Title: Polar metabolites in cold-stored fruit flesh of the apple cultivar 'Gala Galaxy' (Malus domestica)

Flesh from just beneath the peel of 'Gala Galaxy' apples was analysed by untargeted hydrophilic-interaction liquid chromatography–mass spectrometry in negative ion mode. The fruit came from nursery-sourced trees grown in a field trial in 2018 and was stored for 72 days at 1 °C before extraction. These trees were controls in a trial testing whether a cisgenic, fire-blight-resistant line derived from the same cultivar differed from conventional trees.

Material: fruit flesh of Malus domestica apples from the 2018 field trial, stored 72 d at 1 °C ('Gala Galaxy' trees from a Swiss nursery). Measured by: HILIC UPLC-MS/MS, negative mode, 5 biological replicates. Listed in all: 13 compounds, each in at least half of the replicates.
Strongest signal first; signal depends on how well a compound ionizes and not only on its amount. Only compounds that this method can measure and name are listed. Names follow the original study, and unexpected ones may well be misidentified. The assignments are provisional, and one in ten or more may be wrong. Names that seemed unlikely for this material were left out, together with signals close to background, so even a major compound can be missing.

• Sucrose
• Fructose
• Malic acid
• Sorbitol
• Aspartic acid
• Epicatechin
• Citric acid
• Arabinose
• Sulfate
• Threonic acid
• Glucose 6-phosphate
• Isocitric acid
• Galacturonic acid

Sucrose, fructose and sorbitol lead the list alongside malic acid, the main acid of apple fruit. Sorbitol is the sugar alcohol that rosaceous trees such as apple use to move carbon from leaves to fruit.